**Metabolites in liver of sham-operated C57BL/6 mice (negative-mode LC-MS)**

Liver was taken from male and female C57BL/6 mice that underwent a sham abdominal operation and were then fed an experimental diet for six weeks, with food available only during the dark phase. These mice are the surgical controls in a study of gallbladder removal. The gallbladder stores bile between meals, and its loss changes how bile acids cycle between gut and liver. Extracts were surveyed by untargeted reverse-phase LC-MS in negative ion mode.

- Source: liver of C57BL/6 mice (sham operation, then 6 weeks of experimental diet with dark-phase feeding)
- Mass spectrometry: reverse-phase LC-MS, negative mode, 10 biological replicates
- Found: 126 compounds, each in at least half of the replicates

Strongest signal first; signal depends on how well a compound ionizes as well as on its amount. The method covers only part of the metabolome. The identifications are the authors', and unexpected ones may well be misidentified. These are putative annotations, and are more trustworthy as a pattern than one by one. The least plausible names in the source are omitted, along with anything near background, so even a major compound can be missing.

Glutathione disulfide; Docosahexaenoic acid; Taurine; Arachidonic acid; LPC 18:2; Mannose; Malic acid; Cholic acid; LPC 20:4; Gluconic acid; Taurochenodeoxycholic acid.
Uridine; Citric acid; LPC 16:0; Succinyladenosine; Glycerol 3-phosphate; Glutathione; Pantothenic acid; Xanthosine; Oleic acid; LPE 22:6; Ribulose 5-phosphate.
LPE 20:4; LPC 18:1; N-Acetylglutamic acid; Aspartic acid; Sedoheptulose 7-phosphate; Palmitic acid; Palmitoleic acid; IMP; UMP; LPC 20:5; N-Glycolylneuraminic acid.
LPC 20:3; Ascorbic acid; LPE 18:1; 9,10-DiHOME; 2-Oxoglutaric acid; 4-Acetamidobutanoic acid; N-Acetylglucosamine 1-phosphate; 13-HODE; Stearic acid; 3-Hydroxy-3-methylglutaric acid; LPE 16:0.
LPE 18:2; GMP; Gly-Phe; UDP-N-acetylglucosamine; 12,13-DiHOME; Guanosine; Ethylmalonic acid; Dephospho-CoA; Hexanoylglycine; Glutamine; CMP.
FA 20:2; Cysteinesulfinic acid; Corticosterone; LPC 16:1; Adrenic acid; LPE 20:5; LPC 18:3; Glu-Glu; 4-Pyridoxic acid; N-Acetylaspartic acid; Methionine.
LPE 16:1; Pyridoxal 5'-phosphate; FMN; LPC 14:0; Asparagine; N-Acetylmethionine; 2-Hydroxy-3-methylbutyric acid; 3-Hydroxymyristic acid; Isovalerylglycine; Serine; LPE 20:3.
Asp-Glu; LPE 18:3; Deoxycholic acid; Tiglylglycine; GDP; 2-Methylbutyrylcarnitine; Acetylglycine; Chenodeoxycholic acid; Thymidine; LPS 18:0; LPE 22:5.
Ergothioneine; S-Lactoylglutathione; 3-Hydroxydecanoic acid; CAR 3:0; LPC 20:2; NADH; LPC 18:0; 2-Hydroxyisocaproic acid; Phenylacetylglycine; Hippuric acid; Daidzein.
Myristic acid; ADP-ribose; N-Acetylglucosamine; 12-HETE; 1-Methylguanosine; LPC 22:4; FA 20:1; LPC 20:1; 2-Aminoadipic acid; 7-Ketolithocholic acid; LPC 17:0.
Deoxyuridine; Azelaic acid; 2'-Deoxyinosine; CDP; NAD+; LPE 22:4; Ala-Leu; Indolelactic acid; Cys-Gly; Ala-Val; Lauric acid.
Kynurenic acid; Glycodeoxycholic acid; Thymine; FA 22:2; Glycochenodeoxycholic acid.

Glutathione disulfide ranks far above reduced glutathione, which may partly reflect oxidation during sample handling. Liver-made bile acids such as cholic acid and taurochenodeoxycholic acid rank high, alongside the polyunsaturated fatty acids docosahexaenoic and arachidonic acid and several lysophosphatidylcholines. Daidzein is a soy isoflavone and most likely comes from the diet.